== Metabolites of choysum (Brassica rapa var. parachinensis) leaves from the high-DBP-accumulating variety grown in uncontaminated soil ==

Leaves were taken from choysum plants of the variety Huaguan, which accumulates relatively large amounts of the plasticizer di-n-butyl phthalate (DBP) when grown in contaminated soil. These control plants were raised from seedlings in pots of uncontaminated field soil in a greenhouse and sampled after 45 days. Leaf extracts were profiled by untargeted reverse-phase liquid chromatography–mass spectrometry in positive ion mode.

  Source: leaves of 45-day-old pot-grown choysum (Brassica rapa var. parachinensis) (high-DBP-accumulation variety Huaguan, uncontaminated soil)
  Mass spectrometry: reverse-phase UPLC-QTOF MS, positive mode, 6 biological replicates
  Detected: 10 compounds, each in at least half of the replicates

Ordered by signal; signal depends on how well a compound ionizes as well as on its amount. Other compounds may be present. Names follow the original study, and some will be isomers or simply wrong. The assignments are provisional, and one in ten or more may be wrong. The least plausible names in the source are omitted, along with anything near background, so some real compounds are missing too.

  DG 16:0_18:3
  DG 18:1_18:3
  MG 18:3
  Bn-NCC-2
  LPC 18:3
  Brassica napus non-fluorescent chlorophyll catabolite 3
  LPE 18:3
  Pyroglutamic acid
  Tryptophan
  Nicotinamide

Diacylglycerols and a monoacylglycerol carrying 18:3 chains lead the list, consistent with the linolenate-rich membrane lipids of photosynthetic tissue. Non-fluorescent chlorophyll catabolites, products of chlorophyll breakdown named after those described in Brassica napus, are also among the more intense signals. Intensities in an untargeted survey reflect ionization as well as amount, so ranks between chemical classes are only approximate.